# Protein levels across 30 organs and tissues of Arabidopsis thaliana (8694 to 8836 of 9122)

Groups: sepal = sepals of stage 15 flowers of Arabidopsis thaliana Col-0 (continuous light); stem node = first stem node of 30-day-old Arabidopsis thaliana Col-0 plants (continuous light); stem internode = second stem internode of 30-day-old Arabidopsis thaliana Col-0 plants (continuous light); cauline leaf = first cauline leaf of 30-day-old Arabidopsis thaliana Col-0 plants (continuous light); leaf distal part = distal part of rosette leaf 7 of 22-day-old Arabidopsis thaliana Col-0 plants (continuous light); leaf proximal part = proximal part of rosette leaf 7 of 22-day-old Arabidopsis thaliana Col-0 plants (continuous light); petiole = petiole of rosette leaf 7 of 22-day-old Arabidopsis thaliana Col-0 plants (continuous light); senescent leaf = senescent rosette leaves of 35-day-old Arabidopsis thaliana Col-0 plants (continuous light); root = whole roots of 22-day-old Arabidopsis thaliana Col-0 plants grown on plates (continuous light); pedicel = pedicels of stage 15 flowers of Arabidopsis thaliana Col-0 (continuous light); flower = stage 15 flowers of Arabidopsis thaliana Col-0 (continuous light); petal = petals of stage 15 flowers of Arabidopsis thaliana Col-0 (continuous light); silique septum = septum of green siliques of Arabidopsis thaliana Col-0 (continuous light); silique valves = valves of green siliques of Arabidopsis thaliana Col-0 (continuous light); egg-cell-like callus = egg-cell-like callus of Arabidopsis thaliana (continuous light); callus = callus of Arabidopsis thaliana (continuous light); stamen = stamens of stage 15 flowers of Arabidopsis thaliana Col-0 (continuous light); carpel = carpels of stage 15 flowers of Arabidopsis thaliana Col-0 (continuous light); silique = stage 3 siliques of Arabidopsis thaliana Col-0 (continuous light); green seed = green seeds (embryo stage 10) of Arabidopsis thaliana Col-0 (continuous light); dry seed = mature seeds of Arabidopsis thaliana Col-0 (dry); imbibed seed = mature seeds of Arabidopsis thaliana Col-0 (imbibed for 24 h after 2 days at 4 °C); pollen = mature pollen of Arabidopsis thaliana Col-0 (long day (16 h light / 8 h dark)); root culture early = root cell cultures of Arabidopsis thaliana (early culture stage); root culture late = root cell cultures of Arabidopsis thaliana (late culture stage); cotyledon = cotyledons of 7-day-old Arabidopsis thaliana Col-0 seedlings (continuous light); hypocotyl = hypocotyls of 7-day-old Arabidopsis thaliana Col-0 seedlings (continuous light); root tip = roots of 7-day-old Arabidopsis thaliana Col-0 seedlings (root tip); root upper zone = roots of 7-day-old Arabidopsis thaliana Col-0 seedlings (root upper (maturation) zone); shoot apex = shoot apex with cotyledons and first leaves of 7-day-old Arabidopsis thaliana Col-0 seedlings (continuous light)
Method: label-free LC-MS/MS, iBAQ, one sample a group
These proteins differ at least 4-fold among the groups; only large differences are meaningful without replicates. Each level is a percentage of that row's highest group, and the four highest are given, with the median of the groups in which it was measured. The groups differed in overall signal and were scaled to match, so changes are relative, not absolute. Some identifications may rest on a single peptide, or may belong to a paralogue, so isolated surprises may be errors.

Peroxidase 63 (PER63): root (100), carpel (91), silique (90), silique septum (86), median of 30 (39); Suppressor of mec-8 and unc-52 protein homolog 2 (SMU2): egg-cell-like callus (100), carpel (77), callus (66), root upper zone (66), median of 30 (41); ATEXO70E1: pollen (100), root culture late (39), cauline leaf (33), shoot apex (26), median of 30 (15); Protein HGH1 homolog (At1g14300): root culture early (100), egg-cell-like callus (58), root tip (57), callus (57), median of 30 (19); AT4G25150: pollen (100), stamen (71), stem internode (56), green seed (51), median of 28 (19); Lysine-specific demethylase JMJ26 (JMJ26): senescent leaf (100), root culture late (30), flower (14), carpel (13), median of 24 (<1); RPM1-interacting protein 4 (RIN4): leaf proximal part (100), stem node (79), senescent leaf (56), leaf distal part (52), median of 30 (24); Xylogalacturonan beta-1,3-xylosyltransferase (XGD1): green seed (100), silique valves (95), senescent leaf (79), silique septum (57), median of 28 (5); DNA repair REX1-B protein (At5g04910): egg-cell-like callus (100), root culture early (71), root culture late (62), imbibed seed (37), median of 30 (14); Cation/H(+) antiporter 16 (CHX16): pollen (100), imbibed seed (10), root upper zone (7), root (6), median of 26 (2); Probable LRR receptor-like serine/threonine-protein kinase At1g07560 (At1g07560): cauline leaf (100), imbibed seed (10), pollen (9), root upper zone (5), median of 21 (2); Protein phosphatase EYA (EYA): root culture early (100), root culture late (94), egg-cell-like callus (56), callus (43), median of 30 (27); LIMR family protein At3g08930 (At3g08930): stem internode (100), silique valves (99), stem node (97), cauline leaf (72), median of 30 (41); Chromatin structure-remodeling complex protein SYD (SYD): egg-cell-like callus (100), root culture early (90), root culture late (73), carpel (68), median of 30 (33); Serine/threonine-protein kinase RIO2 (At3g51270): root culture early (100), root culture late (85), egg-cell-like callus (78), root tip (66), median of 30 (15); Protein ENHANCED DISEASE RESISTANCE 2 C-terminal domain-containing protein (At1g06050): pollen (100), cotyledon (32), sepal (30), silique valves (26), median of 30 (10); At2g32650 (At2g32650): cauline leaf (100), shoot apex (75), leaf proximal part (51), cotyledon (42), median of 24 (6); GPI transamidase component Gpi16 subunit family protein (At3g07140): silique septum (100), stamen (92), pedicel (91), pollen (83), median of 30 (60); Pectinesterase inhibitor 3 (PMEI3): stem internode (100), stem node (69), silique (57), silique septum (46), median of 20 (10); RRM domain-containing protein (At4g36960): root culture late (100), carpel (89), egg-cell-like callus (84), dry seed (80), median of 30 (44); TOM1-like protein 4 (TOL4): senescent leaf (100), egg-cell-like callus (76), root culture early (46), pollen (39), median of 30 (16); Core-2/I-branching beta-1,6-N-acetylglucosaminyltransferase family protein (At1g51770): pollen (100), stamen (10), silique septum (7), silique (6), median of 20 (2); RNA-binding (RRM/RBD/RNP motifs) family protein (At1g33470): root upper zone (100), carpel (85), pedicel (82), petiole (79), median of 26 (24).
AT3G24715: pollen (100), stamen (12), petal (1), flower (1), median of 20 (<1); (thale cress) hypothetical protein (At2g05260): pollen (100), egg-cell-like callus (84), dry seed (54), root (48), median of 30 (20); Laccase-10 (LAC10): stem internode (100), silique septum (82), stem node (48), stamen (39), median of 26 (6); AT3G63160: cauline leaf (100), shoot apex (39), stem internode (13), sepal (12); Multiple organellar RNA editing factor 6, mitochondrial (MORF6): root culture early (100), egg-cell-like callus (71), root culture late (47), silique (46), median of 30 (13); Calcium-dependent protein kinase 1 (CPK1): root (100), petal (97), egg-cell-like callus (97), root culture late (79), median of 30 (50); Inositol oxygenase 2 (MIOX2): pollen (100), root tip (69), silique (40), carpel (28), median of 26 (6); Disease resistance protein LAZ5 (LAZ5): petiole (100), stem internode (14), leaf distal part (5), cotyledon (4), median of 23 (2); Putative glutathione peroxidase 7, chloroplastic (GPX7): imbibed seed (100), dry seed (52), hypocotyl (48), senescent leaf (44), median of 30 (6); Glycosyltransferase family 92 protein (At4g37420): pollen (100), silique valves (19), stamen (16), sepal (11), median of 29 (1); Pentatricopeptide repeat-containing protein At3g04760, chloroplastic (At3g04760): cotyledon (100), shoot apex (94), leaf distal part (69), leaf proximal part (68), median of 30 (10); Glutaredoxin domain-containing protein (At5g58530): dry seed (100), pollen (88), shoot apex (31), root tip (30), median of 25 (4); Gamma-tubulin complex component 2 (GCP2): egg-cell-like callus (100), carpel (59), pedicel (58), root culture early (57), median of 30 (29); Cell division control protein 48 homolog C (CDC48C): root culture early (100), root culture late (46), leaf distal part (40), root upper zone (30), median of 30 (12); RNA-directed DNA methylation 4 (RDM4): root culture early (100), dry seed (70), egg-cell-like callus (62), callus (53), median of 30 (24); Probable carboxylesterase SOBER1-like (At4g22300): green seed (100), hypocotyl (88), silique valves (87), root upper zone (77), median of 30 (47); Uncharacterized protein At1g24000 (At1g24000): petal (100), senescent leaf (42), dry seed (30), cauline leaf (29), median of 22 (5); Large ribosomal subunit protein uL30m (At5g55140): root tip (100), root culture early (97), carpel (76), root upper zone (69), median of 29 (41); Protein trichome birefringence-like 5 (TBL5): pollen (100), cotyledon (68), leaf distal part (35), cauline leaf (23), median of 30 (10); Phosphatidylinositol/phosphatidylcholine transfer protein SFH12 (SFH12): pollen (100), leaf distal part (12), leaf proximal part (7), stamen (5), median of 20 (1); Myosin-5 (XI-1): dry seed (100), imbibed seed (81), root culture early (60), petal (42), median of 30 (24); Protein EXPORTIN 1B (XPO1B): root culture late (100), root culture early (87), silique septum (60), egg-cell-like callus (59), median of 30 (25); MADS-box protein SVP (SVP): callus (100), egg-cell-like callus (65), petal (47), cotyledon (34), median of 24 (8).
High mobility group B protein 7 (HMGB7): carpel (100), silique (67), egg-cell-like callus (66), silique valves (55), median of 30 (17); Hydroxyproline-rich glycoprotein family protein (At2g18910): silique (100), pedicel (77), petiole (53), hypocotyl (52), median of 28 (20); Senescence associated gene 20 (SAG20): stamen (100), silique septum (10), senescent leaf (7), flower (5), median of 8 (4); DNA polymerase epsilon subunit B (DPB2): cauline leaf (100), cotyledon (74), root culture early (47), shoot apex (36), median of 30 (8); (thale cress) hypothetical protein (At1g28510): pollen (100), pedicel (76), silique valves (53), egg-cell-like callus (49), median of 30 (22); BTB/POZ domain-containing protein At1g55760 (At1g55760): pollen (100), root culture late (9), sepal (6), root upper zone (5), median of 23 (2); Kinesin-like protein KIN-7O (KIN7O): senescent leaf (100), silique valves (42), stem internode (33), root culture early (32), median of 30 (6); (thale cress) hypothetical protein (At3g51580): pollen (100), stamen (50), stem node (47), silique valves (47), median of 30 (26); Uncharacterized protein (At5g38200): root culture early (100), hypocotyl (38), sepal (37), root (37), median of 18 (4); Defensin-like protein 37 (EDA21): root culture late (100), callus (49), hypocotyl (11), root culture early (10), median of 7 (10); Derlin-2.1 (DER2.1): cauline leaf (100), root (96), senescent leaf (88), root tip (83), median of 30 (52); IPI:B2: leaf proximal part (100), dry seed (50), leaf distal part (43), stem internode (39), median of 30 (11); Uncharacterized protein At1g05835 (At1g05835): flower (100), pedicel (81), petal (65), carpel (65), median of 14 (12); (thale cress) hypothetical protein (At3g04500): egg-cell-like callus (100), root culture late (98), root culture early (91), petal (77), median of 30 (36); At4g28820 (At4g28820): root culture early (100), stem node (68), root upper zone (44), callus (37), median of 30 (16); Myosin-2 (VIII-2): dry seed (100), green seed (73), root upper zone (18), hypocotyl (17), median of 30 (10); Protein NDR1 (NDR1): leaf proximal part (100), senescent leaf (71), silique septum (61), leaf distal part (53), median of 25 (7); GDSL esterase/lipase At3g27950 (At3g27950): callus (100), root upper zone (38), root culture late (19), root tip (18), median of 16 (2); Pseudouridine synthase family protein (At3g04820): root upper zone (100), root tip (100), egg-cell-like callus (98), root culture early (81), median of 30 (24); Basic leucine zipper 34 (BZIP34): pollen (100), stamen (20), petal (6), silique (4), median of 13 (3); CRAL-TRIO domain-containing protein (At5g47730): root tip (100), silique (15), pedicel (12), egg-cell-like callus (8), median of 28 (4); (thale cress) hypothetical protein (At5g27330): root culture early (100), root tip (72), carpel (59), root upper zone (48), median of 30 (14); Mitogen-activated protein kinase 7 (MPK7): senescent leaf (100), cauline leaf (73), egg-cell-like callus (71), leaf proximal part (69), median of 30 (36).
Precursor of elicitor peptide 1 (PROPEP1): silique (100), green seed (68), dry seed (66), petal (59), median of 27 (4); Indole glucosinolate O-methyltransferase 2 (IGMT2): root upper zone (100), root (49), root tip (40), stamen (36), median of 16 (7); Glyoxylase I 4 (GLYI4): root tip (100), stamen (72), senescent leaf (48), root upper zone (43), median of 16 (8); Methyl-CpG-binding domain-containing protein 4 (MBD4): callus (100), root culture early (77), root culture late (72), carpel (47), median of 29 (12); Defensin-like protein 112 (At2g12475): green seed (100), dry seed (91), imbibed seed (89), silique septum (72), median of 15 (21); Uncharacterized protein F7J8_100 (At5g01120): petiole (100), root culture early (95), root culture late (50), egg-cell-like callus (14), median of 25 (2); Cytosolic endo-beta-N-acetylglucosaminidase 1 (ENGASE1): callus (100), root (48), root tip (44), root upper zone (41), median of 30 (5); F14O23.23 protein (At1g71850): root culture early (100), egg-cell-like callus (45), callus (28), root culture late (27), median of 27 (2); Small ribosomal subunit protein mS23 (At1g26750): carpel (100), green seed (88), silique (81), root tip (65), median of 28 (23); Sodium-dependent phosphate transport protein 1, chloroplastic (ANTR1): cotyledon (100), cauline leaf (57), leaf proximal part (56), leaf distal part (48), median of 27 (7); RNA-dependent RNA polymerase 6 (RDR6): root culture early (100), root culture late (58), petiole (8), cotyledon (8), median of 29 (4); THO complex subunit 6 (THO6): imbibed seed (100), carpel (91), callus (83), egg-cell-like callus (81), median of 30 (50); StAR lipid transfer-like protein (At3g60480): root culture early (100), root tip (65), root upper zone (54), root culture late (42), median of 24 (14); Flavin-containing monooxygenase FMO GS-OX-like 3 (At1g62620): green seed (100), cotyledon (60), dry seed (23), imbibed seed (17), median of 24 (2); Serine/threonine protein phosphatase 2A regulatory subunit B''alpha (B''ALPHA): dry seed (100), imbibed seed (94), callus (80), egg-cell-like callus (71), median of 30 (34); Putative aluminum-activated malate transporter 3 (ALMT3): dry seed (100), root (51), pollen (17), root tip (6), median of 17 (1); GCK domain-containing protein (At2g03230): root culture early (100), pollen (94), root culture late (43), dry seed (9), median of 15 (2); DNA-directed RNA polymerase subunit (At4g07950): root culture early (100), root culture late (52), root tip (38), leaf distal part (33), median of 26 (14); Oligopeptide transporter 4 (OPT4): sepal (100), silique valves (71), pedicel (37), petal (30), median of 29 (10); ASI1-immunoprecipitated protein 3 (AIPP3): root culture early (100), imbibed seed (87), root culture late (77), callus (70), median of 30 (27); Lipoxygenase 3, chloroplastic (LOX3): sepal (100), silique valves (89), cotyledon (58), pedicel (47), median of 28 (5); Protein BCCIP homolog (At2g44510): root culture early (100), root culture late (78), stamen (78), callus (77), median of 29 (13); Multiple C2 domain and transmembrane region protein 16 (MCTP16): root culture early (100), callus (56), root culture late (26), green seed (21), median of 30 (3).
Probable LRR receptor-like serine/threonine-protein kinase At1g29720 (RFK1): pollen (100), cauline leaf (41), carpel (40), root culture early (34), median of 30 (13); Protein SWEETIE (SWEETIE): pollen (100), stamen (57), stem node (39), silique valves (38), median of 30 (27); Photosystem I reaction center subunit VI-2, chloroplastic (PSAH2): stem internode (100), leaf distal part (78), cauline leaf (77), leaf proximal part (62), median of 17 (29); CYP81D7: green seed (100), leaf proximal part (46), leaf distal part (36), stem internode (12), median of 20 (<1); Defensin-like protein 220 (At5g48605): flower (100), carpel (85), silique (53), silique septum (25), median of 7 (25); Probable phospholipid-transporting ATPase 11 (ALA11): senescent leaf (100), cauline leaf (76), leaf proximal part (71), leaf distal part (48), median of 29 (13); 3-ketoacyl-CoA synthase 16 (KCS16): green seed (100), shoot apex (11), callus (7), root culture early (7), median of 19 (<1); Riboflavin biosynthesis protein PYRR, chloroplastic (PYRR): cauline leaf (100), cotyledon (90), silique valves (87), stem node (72), median of 30 (42); N-alpha-acetyltransferase MAK3 (MAK3): dry seed (100), root culture early (73), root culture late (69), root (41), median of 30 (14); NDR1/HIN1-like protein 6 (NHL6): senescent leaf (100), root (93), root upper zone (85), root tip (24), median of 27 (5); Putative pectate lyase 11 (At3g27400): senescent leaf (100), stem internode (23), stem node (10), petiole (9), median of 21 (2); Amino acid transporter AVT1J (AVT1J): pollen (100), stamen (8), green seed (1), stem node (1), median of 15 (<1); Uncharacterized protein At4g33100 (At4g33100): pollen (100), dry seed (29), silique (26), carpel (24), median of 26 (10); Peptidyl-prolyl cis-trans isomerase CYP95 (CYP95): root culture early (100), root culture late (82), carpel (36), callus (35), median of 30 (19); Protein CONSERVED ONLY IN THE GREEN LINEAGE 160, chloroplastic (CGL160): cotyledon (100), shoot apex (77), leaf distal part (54), leaf proximal part (51), median of 22 (4); ARM repeat superfamily protein (At4g23540): root culture early (100), callus (36), root culture late (29), root tip (27), median of 29 (7); Zinc transporter 4, chloroplastic (ZIP4): imbibed seed (100), pollen (97), stamen (74), dry seed (65), median of 27 (10); Uncharacterized protein (At1g18850): root culture late (100), root culture early (99), egg-cell-like callus (66), root tip (43), median of 30 (4); Nuclear pore complex protein NUP93B (NUP93B): root culture early (100), egg-cell-like callus (81), root culture late (56), pedicel (43), median of 30 (15); T15D22.8 (At1g15030): flower (100), egg-cell-like callus (2), imbibed seed (2), shoot apex (2), median of 16 (<1); non-specific serine/threonine protein kinase (At3g23310): petal (100), pollen (99), stamen (77), stem internode (75), median of 30 (38); Ras-related protein RABA5c (RABA5C): senescent leaf (100), root culture early (93), imbibed seed (88), leaf proximal part (87), median of 30 (60); Protein SEEDLING PLASTID DEVELOPMENT 1 (SPD1): sepal (100), cauline leaf (97), cotyledon (73), leaf proximal part (56), median of 29 (18).
AT3G62650: cauline leaf (100), petal (68), pedicel (55), hypocotyl (43), median of 26 (14); DExH-box ATP-dependent RNA helicase DExH14 (BRR2C): pollen (100), egg-cell-like callus (95), sepal (58), root upper zone (58), median of 30 (40); AT3G13180: silique (100), shoot apex (88), cotyledon (64), leaf distal part (43), median of 29 (4); Calcium-dependent phosphotriesterase superfamily protein (At2g47370): pedicel (100), petal (88), sepal (77), silique valves (76), median of 29 (23); S-adenosyl-L-methionine-dependent methyltransferases superfamily protein (At3g21950): petiole (100), leaf distal part (86), leaf proximal part (34), shoot apex (34), median of 25 (<1); Transcription factor TGA6 (TGA6): root culture late (100), imbibed seed (82), silique septum (68), callus (67), median of 30 (31); Transcription initiation factor IIB-2 (TFIIB2): egg-cell-like callus (100), root culture early (76), callus (51), silique (47), median of 29 (24); Metal-nicotianamine transporter YSL1 (YSL1): sepal (100), silique valves (86), silique septum (52), senescent leaf (42), median of 27 (6); Coiled-coil 90B-like protein (DUF1640) (At3g51090): pollen (100), root tip (27), dry seed (25), stamen (24), median of 26 (7); Protein DETOXIFICATION 44, chloroplastic (DTX44): cotyledon (100), shoot apex (59), silique valves (50), stamen (45), median of 30 (13); Protein trichome birefringence-like 24 (TBL24): stem node (100), stem internode (92), petiole (65), pedicel (48), median of 30 (11); Protein trichome birefringence-like 2 (TBL2): leaf proximal part (100), leaf distal part (89), petiole (41), cauline leaf (34), median of 30 (7); DNA-directed RNA polymerases II, IV and V subunit 6A (NRPB6A): pollen (100), root culture early (85), root culture late (46), carpel (41), median of 26 (14); Dehydrodolichyl diphosphate synthase 8 (At5g60510): pollen (100), stamen (79), senescent leaf (14), root upper zone (6), median of 17 (2); Metal-dependent protein hydrolase (At3g49320): egg-cell-like callus (100), root culture early (90), root culture late (81), pollen (56), median of 30 (13); Protein STRUBBELIG-RECEPTOR FAMILY 7 (SRF7): leaf distal part (100), root tip (98), petiole (96), leaf proximal part (86), median of 30 (37); AT5G43100: green seed (100), root upper zone (91), root tip (83), pollen (77), median of 30 (52); (thale cress) hypothetical protein (At2g25800): petiole (100), leaf proximal part (95), leaf distal part (95), cauline leaf (95), median of 30 (68); Protein tesmin/TSO1-like CXC 5 (TCX5): cauline leaf (100), sepal (80), shoot apex (74), stem node (71), median of 29 (26); Abscisic acid receptor PYL5 (PYL5): silique valves (100), imbibed seed (91), dry seed (67), silique septum (64), median of 28 (14); GPT: pollen (100), leaf proximal part (70), cotyledon (60), cauline leaf (56), median of 30 (41); Alpha/beta-Hydrolases superfamily protein (At2g24320): pollen (100), stamen (11), green seed (2), cauline leaf (2), median of 14 (<1); non-specific serine/threonine protein kinase (At1g52540): egg-cell-like callus (100), silique (74), root (68), green seed (57), median of 30 (35).
Protein REDUCED CHLOROPLAST COVERAGE 3 (REC3): cotyledon (100), shoot apex (92), leaf distal part (77), silique (76), median of 30 (19); F23A5.5 (At1g80700): pollen (100), carpel (21), silique (16), egg-cell-like callus (15), median of 30 (6); Putative ion channel POLLUX-like 2 (At5g43745): sepal (100), cotyledon (75), cauline leaf (69), leaf proximal part (48), median of 30 (11); Ubiquitin system component Cue protein (At1g27752): pollen (100), egg-cell-like callus (67), cotyledon (59), root upper zone (53), median of 30 (29); Kinetochore protein (At1g02960): shoot apex (100), leaf distal part (73), leaf proximal part (70), petiole (68), median of 25 (19).